## Flour metabolite levels of winter wheat (Triticum aestivum) varieties grown at three German field sites

The same 40 old and modern winter bread-wheat varieties were grown in the 2015/16 season at three locations: Hohenheim and Ihinger Hof in Baden-Württemberg, and Gatersleben in Saxony-Anhalt. Flour from each variety at each site was profiled by gas chromatography–mass spectrometry after derivatization. Differences between sites reflect the combined effects of soil, weather and field management on the grain rather than genetics.

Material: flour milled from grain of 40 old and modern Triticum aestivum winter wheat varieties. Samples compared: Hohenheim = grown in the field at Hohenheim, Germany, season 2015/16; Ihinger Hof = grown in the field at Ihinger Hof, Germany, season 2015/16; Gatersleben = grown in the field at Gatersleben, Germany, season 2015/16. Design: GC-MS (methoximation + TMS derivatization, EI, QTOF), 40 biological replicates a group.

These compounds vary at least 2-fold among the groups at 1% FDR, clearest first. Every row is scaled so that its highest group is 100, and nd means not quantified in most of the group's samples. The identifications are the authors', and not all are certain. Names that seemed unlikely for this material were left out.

Glutamine [Hohenheim = 16, Ihinger Hof = 22, Gatersleben = 100]
Methionine [Hohenheim = 25, Ihinger Hof = 37, Gatersleben = 100]
Asparagine [Hohenheim = 35, Ihinger Hof = 59, Gatersleben = 100]
Proline [Hohenheim = 22, Ihinger Hof = 28, Gatersleben = 100]
Azelaic acid [Hohenheim = 42, Ihinger Hof = 67, Gatersleben = 100]
Allantoin [Hohenheim = 35, Ihinger Hof = 54, Gatersleben = 100]
Leucine or Isoleucine [Hohenheim = 40, Ihinger Hof = 51, Gatersleben = 100]
Tryptophan [Hohenheim = 100, Ihinger Hof = 34, Gatersleben = 93]
Glucaric acid [Hohenheim = 100, Ihinger Hof = 54, Gatersleben = 48]
Pyrrole-2-carboxylic acid [Hohenheim = 43, Ihinger Hof = 66, Gatersleben = 100]

Free amino acids and related nitrogen-rich compounds, including glutamine, asparagine, proline, methionine and allantoin, peak in flour from Gatersleben, with Ihinger Hof usually intermediate. Glucaric acid is highest in Hohenheim flour, while tryptophan is similarly high at Hohenheim and Gatersleben and lower at Ihinger Hof. The sites differ in many environmental factors at once, so no single cause can be assigned.